**Metabolites in Lactobacillus rhamnosus GG culture supernatant (negative ion mode)**

Spent medium from a culture of Lactobacillus rhamnosus GG, a widely studied probiotic strain, was analysed by untargeted reverse-phase LC-MS/MS in negative ion mode. The study tested this and other strains for their ability to strengthen gefitinib, an EGFR tyrosine kinase inhibitor, against non-small cell lung cancer and to ease its side effects. Detected compounds include leftover medium components as well as bacterial metabolites.

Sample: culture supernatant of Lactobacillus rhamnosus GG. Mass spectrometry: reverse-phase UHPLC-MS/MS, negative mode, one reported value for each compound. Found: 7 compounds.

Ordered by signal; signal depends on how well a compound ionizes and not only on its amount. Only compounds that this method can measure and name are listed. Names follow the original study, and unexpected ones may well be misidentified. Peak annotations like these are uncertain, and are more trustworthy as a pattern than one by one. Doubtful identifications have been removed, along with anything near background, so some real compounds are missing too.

  2-Hydroxycaproic acid
  Citric acid
  Phenylpyruvic acid
  GDP
  Xanthosine
  FAD
  Ala-Gln

2-Hydroxycaproic acid dominates, followed by citric acid and phenylpyruvic acid, a phenylalanine-derived keto acid. GDP, the nucleoside xanthosine and FAD are also detected, possibly from cell lysis.